Small molecules in stool from healthy adults, negative-mode HILIC

Stool from healthy adults, recruited as controls in a study of gallbladder removal, was extracted with methanol, acetonitrile and water and analysed by untargeted LC-MS on a hydrophilic interaction column in negative ion mode. Stool metabolites come from diet, host secretions such as bile, and the metabolism of gut bacteria.

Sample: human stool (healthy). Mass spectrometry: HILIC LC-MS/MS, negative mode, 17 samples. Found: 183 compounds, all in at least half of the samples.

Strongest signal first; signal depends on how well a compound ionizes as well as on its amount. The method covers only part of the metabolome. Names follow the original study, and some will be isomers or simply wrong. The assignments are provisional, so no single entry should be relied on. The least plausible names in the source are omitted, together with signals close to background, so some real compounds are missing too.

1. Palmitic acid
2. Oleic acid
3. Isodeoxycholic acid
4. Butyric acid
5. Isovaleric acid
6. 3-(3-Hydroxyphenyl)propanoic acid
7. 12-Ketolithocholic acid
8. 7-Ketodeoxycholic acid
9. Pentadecanoic acid
10. Lithocholic acid 3-sulfate
11. Lithocholic acid
12. Paraxanthine
13. Myristic acid
14. Propionic acid
15. Hydrocinnamic acid
16. Xanthine
17. 2-Hydroxy-3-methylbutyric acid
18. Uracil
19. Taurochenodeoxycholic acid
20. Leu-Val
21. Palmitoleic acid
22. Uridine
23. Lauric acid
24. Arachidonic acid
25. Ile-Leu
26. Hydroxyisocaproic acid
27. Heptadecanoic acid
28. Phenylacetic acid
29. FA 20:1
30. 4-Hydroxyphenylacetic acid
31. 1-Methylxanthine
32. Glutamic acid
33. Caproic acid
34. Pantothenic acid
35. Glucose
36. N-Acetylaspartic acid
37. alpha-Linolenic acid
38. N-Acetylglutamic acid
39. Gentisic acid
40. Creatinine
41. Pyruvic acid
42. Leucine
43. FA 22:6
44. FA 20:2
45. 3-Hydroxypropionic acid
46. FA 22:4
47. 4-Hydroxybenzoic acid
48. Taurine
49. Val-Val
50. 3-Methyl-2-oxovaleric acid
51. Dehydrolithocholic acid
52. Homovanillic acid
53. 7-Methylguanine
54. Lactic acid
55. 3-Hydroxyisovaleric acid
56. Phe-Ile
57. 2-Hydroxyadipic acid
58. Benzoic acid
59. Ethylmalonic acid
60. Kynurenic acid
61. 1,3-Dimethyluric acid
62. FA 24:1
63. Arabinose
64. Malic acid
65. 13-HODE
66. Stercobilin
67. Lactose
68. Val-Phe
69. Ile-Met
70. Thymidine
71. Ala-Ala
72. Met-Phe
73. Deoxyinosine
74. Thymine
75. Phenyllactic acid
76. Hydroxyphenyllactic acid
77. Indole-3-acetic acid
78. 2-Oxobutanoic acid
79. Dihydroferulic acid
80. Ser-Leu
81. Indole-3-propionic acid
82. 2-Hydroxyglutaric acid
83. 3-Methyl-2-oxobutanoic acid
84. Thr-Leu
85. N-Acetylmethionine
86. Gly-Leu
87. Ile-Tyr
88. 2-Methyl-3-hydroxybutyric acid
89. myo-Inositol
90. Malonic acid
91. 1,5-Anhydroglucitol
92. 2-Oxoglutaric acid
93. Epicatechin
94. Indolelactic acid
95. Val-Met
96. Indoxyl sulfate
97. Azelaic acid
98. Glutaric acid
99. Salicylic acid
100. Phenol sulfate
101. Leu-Ala
102. Caffeic acid
103. 2-Methylbutyrylglycine
104. Pyroglutamic acid
105. Leu-Thr
106. Orotic acid
107. Hippuric acid
108. Tetradecanedioic acid
109. 5-Hydroxyindoleacetic acid
110. Oxalic acid
111. 5-Methyluridine
112. Glyceric acid
113. Isobutyrylglycine
114. Heptanoic acid
115. Capric acid
116. Ile-Gln
117. Quinic acid
118. Caprylic acid
119. Pipecolic acid
120. Ferulic acid
121. 4-Hydroxycinnamic acid
122. Val-Ala
123. N-Acetylphenylalanine
124. Indole-3-carboxaldehyde
125. N-Acetylvaline
126. Ser-Val
127. Phosphate
128. Fructose
129. Glucuronic acid
130. Ala-Glu
131. Hexadecanedioic acid
132. Glu-Val
133. Asn-Ile
134. N-Acetylleucine
135. Thr-Phe
136. Glu-Leu
137. N-Acetylalanine
138. 2-Aminobutyric acid
139. Val-Tyr
140. N-Acetylmuramic acid
141. Vanillic acid
142. N-Acetylneuraminic acid
143. Deoxyuridine
144. Sebacic acid
145. Pseudouridine
146. Fumaric acid
147. 4-Acetamidobutanoic acid
148. 2-Methylglutaric acid
149. 3-Aminoisobutyric acid
150. Thr-Ala
151. N-Acetylglutamine
152. Gluconic acid
153. Glycolic acid
154. Thr-Glu
155. Pimelic acid
156. Ile-Lys
157. Suberic acid
158. Gly-Hyp
159. Thr-Asp
160. Ala-Ser
161. Val-Asp
162. gamma-Glu-Glu
163. Gly-Val
164. Lys-Val
165. Acetylglycine
166. LPA 16:0
167. Ala-Gly
168. 2-Aminoadipic acid
169. Glycerophosphoethanolamine
170. Deoxyguanosine
171. Ala-Pro
172. Glu-Asp
173. Glucose 6-phosphate
174. Gln-Asp
175. cis-Aconitic acid
176. Glu-Phe
177. Ala-Lys
178. Threonic acid
179. 2-Methylcitric acid
180. Glycerol 2-phosphate
181. Trp-Gln
182. 3-Ureidopropionic acid
183. Gly-Asp

Long-chain fatty acids, led by palmitic and oleic acid, head the list, followed by secondary bile acids such as isodeoxycholic, 12-ketolithocholic, 7-ketodeoxycholic and lithocholic acid, which gut bacteria make from host bile acids. The short-chain fatty acids butyric, isovaleric and propionic acid, products of colonic fermentation, rank high, as do microbial aromatic acids such as 3-(3-hydroxyphenyl)propanoic and hydrocinnamic acid. The caffeine metabolites paraxanthine and 1-methylxanthine reflect diet.